Metabolites detected in soybean root-zone soil from saline-alkaline field soil (LC-MS, negative ion mode)

Natural soda saline-alkaline soil was used to grow soybeans in trenches, half of them inoculated with the arbuscular mycorrhizal fungus Rhizophagus intraradices. Nylon mesh kept roots within a central rhizosphere zone, while the surrounding hyphosphere was accessible only to fungal hyphae. Soil was collected from both zones at three growth stages and analysed by untargeted LC-MS. The compounds listed were identified across all of these samples together.

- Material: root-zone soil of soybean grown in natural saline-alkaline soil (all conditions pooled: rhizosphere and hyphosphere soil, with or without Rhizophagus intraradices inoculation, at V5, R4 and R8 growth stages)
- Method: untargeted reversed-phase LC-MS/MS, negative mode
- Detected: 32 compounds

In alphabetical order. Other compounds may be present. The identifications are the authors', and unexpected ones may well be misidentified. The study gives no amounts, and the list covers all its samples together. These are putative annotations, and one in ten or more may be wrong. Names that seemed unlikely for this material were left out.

- 2-Hydroxy-3-methylbutyric acid
- 2-Oxoglutaric acid
- 4-Hydroxybenzoic acid
- 4-Hydroxyphenyllactic acid
- 6''-O-Malonyldaidzin
- Adenine
- Ferulic acid
- Fumaric acid
- Glu-Leu
- Glu-Val
- Glutamic acid
- Guanosine
- Ile-Val
- Inosine
- Leu-Glu
- Leu-Leu
- Leu-Phe
- Leu-Val
- Naringenin
- Nicotinamide
- Pantothenic acid
- Phenylalanine
- Phenyllactic acid
- Phenylpyruvic acid
- Pro-Leu
- Soyasaponin I
- Soyasaponin II
- Suberic acid
- Trehalose
- Tryptophan
- Uridine
- Xanthosine

Soyasaponins I and II and the isoflavone malonyldaidzin are typical soybean root metabolites and point to plant-derived material in the soil. Several phenylpropanoid-related compounds appear, including ferulic acid, naringenin, phenylpyruvic acid and phenyllactic acid, alongside tricarboxylic acid cycle intermediates such as fumarate and 2-oxoglutarate. Trehalose is a storage sugar common in fungi and bacteria.